4-Hydroxybenzaldehyde

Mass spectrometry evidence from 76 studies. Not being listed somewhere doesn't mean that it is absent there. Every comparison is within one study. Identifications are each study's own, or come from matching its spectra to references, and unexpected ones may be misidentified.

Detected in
• feces (Homo sapiens); 6 studies
• feces (Mus musculus); 6 studies
• rumen fluid (Bos taurus); 2 studies
• blood plasma (Homo sapiens); 2 studies
• fruit and vegetable juice (Malus domestica with Brassica oleracea with Rubus fruticosus with Citrus aurantiifolia with Zingiber officinale); 2 studies
• blood serum (Mus musculus); 2 studies
• blood plasma (Mus musculus); 2 studies
• cecal content (Rattus norvegicus); 2 studies
• forest soil (microbial community); 2 studies
• jejunum (Bos grunniens); 1 study
• jejunum (Bos grunniens with Escherichia coli); 1 study
• jejunum (Bos grunniens with Escherichia coli with Pediococcus pentosaceus); 1 study
• feces (Bos taurus); 1 study
• rectal contents (Bos taurus); 1 study
• shoot apical meristem (Carica papaya); 1 study
• feces (Cervus elaphus); 1 study
• pistil (Clematis); 1 study
• whole plant (Cremastra appendiculata); 1 study
• root (Cucurbita pepo); 1 study
• floral nectar (Eriobotrya japonica); 1 study
• honey (Eriobotrya japonica); 1 study
• feces (Felis catus); 1 study
• cecal contents (Gallus gallus); 1 study
• feces (Gallus gallus); 1 study
• tuber (Gastrodia elata with Heyndrickxia coagulans); 1 study
• leaf (Ginkgo biloba); 1 study
• colostrum (Homo sapiens); 1 study
• urine (Homo sapiens); 1 study
• cecal contents (Mus musculus); 1 study
• gut contents (Mus musculus); 1 study
• leaf (Nicotiana tabacum); 1 study
• root (Nicotiana tabacum); 1 study
• flower (Oldenlandia corymbosa); 1 study
• fruit (Oldenlandia corymbosa); 1 study
• leaf (Oldenlandia corymbosa); 1 study
• root (Oldenlandia corymbosa); 1 study
• stem (Oldenlandia corymbosa); 1 study
• flower (Oldenlandia diffusa); 1 study
• fruit (Oldenlandia diffusa); 1 study
• leaf (Oldenlandia diffusa); 1 study
• root (Oldenlandia diffusa); 1 study
• stem (Oldenlandia diffusa); 1 study
• grain (Oryza sativa); 1 study
• leaf sheath (Oryza sativa); 1 study
• colonic contents (Ovis aries); 1 study
• feces (Ovis aries); 1 study
• rhizome (Paris fargesii); 1 study
• rhizome (Paris forrestii); 1 study
• rhizome (Paris polyphylla); 1 study
• rhizome (Paris polyphylla var. yunnanensis); 1 study
• root (Peucedanum praeruptorum); 1 study
• stem (Peucedanum praeruptorum); 1 study
• leaf (Peucedanum praeruptorum); 1 study
• flower (Peucedanum praeruptorum); 1 study
• fruit (Peucedanum praeruptorum); 1 study
• seed (Sorghum bicolor); 1 study
• root (Sorghum bicolor); 1 study
• feces (Taeniopygia guttata); 1 study
• ear (Triticum aestivum); 1 study
• leaf (Triticum aestivum); 1 study
• grain (Triticum aestivum); 1 study
• flower (Vitex negundo); 1 study
• stem (Vitex negundo); 1 study
• leaf (Vitex negundo); 1 study
• leaf (Vitis vinifera); 1 study
• leaf (Zea mays); 1 study
• agricultural soil (microbial community); 1 study
• rhizosphere soil (microbial community with Nicotiana tabacum with Glycine max); 1 study
• compost (microbial community); 1 study
• rhizosphere soil (microbial community with Solanum lycopersicum); 1 study
• rhizosphere soil (microbial community with Solanum lycopersicum with Ralstonia solanacearum); 1 study
• compost (microbial community with Agaricus bisporus); 1 study
• fermented vegetable (microbial community with Brassica napus with Allium chrysanthum); 1 study
• supragingival dental plaque (microbial community with Homo sapiens); 1 study

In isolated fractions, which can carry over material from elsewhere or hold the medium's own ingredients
• root exudates (Brassica rapa); 1 study
• root, root exudate (Gardenia jasminoides); 1 study
• root exudate (Haloxylon ammodendron); 1 study
• cultured cells, culture medium (Morganella morganii); 1 study
• root exudate (Oryza sativa); 1 study
• cultured cells, culture medium (Proteus mirabilis); 1 study
• cultured cells, culture medium (Providencia stuartii); 1 study

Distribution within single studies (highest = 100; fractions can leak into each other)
• Vitex negundo: leaf 100, flower 51, stem 36

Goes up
• exocarp of developing Juglans mandshurica fruit | 70 vs 30 days after pollination | 3.9× (n=3)
• exocarp of developing Juglans mandshurica fruit | 90 vs 30 days after pollination | 3.4× (n=3)
• leaves of field-grown Vitis vinifera 'Malvasia Fina' vines | esca scorched leaves vs healthy vines | 8.1× (n=6)
• leaves of field-grown Vitis vinifera 'Malvasia Fina' vines | esca scorched vs chlorotic leaves | 8.7× (n=6)
• roots of Nicotiana tabacum plants grown in rhizoboxes | chemical plus organic fertilizer vs chemical fertilizer alone | 2.3× (n=3)

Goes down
• cecal contents of male C57BL/6J mice | high-fat diet vs normal chow, both under normal light/dark cycle | 3× (n=6)
• colon feces of adult male C57BL/6J mice | subarachnoid hemorrhage vs sham (24 h) | 1.8× (n=7)
• mature loquat (Eriobotrya japonica) honey made by honey bees vs floral nectar of loquat (Eriobotrya japonica) | loquat honey vs loquat nectar | 1.6× (n=3)
• leaves of Zea mays B73 seedlings | PEG-6000 osmotic stress (48 h) vs before treatment | 1.6× (n=3)
• roots of Cucurbita pepo cv. Xinhu 105 seedlings | 200 mM NaCl vs water (1 day) | 2.5× (n=3)
• stems of Peucedanum praeruptorum plants | fruiting vs vegetative stage (stem) | 3.3× (n=3)

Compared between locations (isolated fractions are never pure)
• Oldenlandia corymbosa | fruit vs flower | 1.7× lower (n=6)
• Oldenlandia diffusa | leaf vs root | 1.9× lower (n=6)
• Oldenlandia diffusa | stem vs root | 1.5× lower (n=6)
• Vitex negundo | stem vs leaf | 2.6× lower (n=3)
• Peucedanum praeruptorum | stem vs leaf, vegetative stage | 2.8× higher (n=3)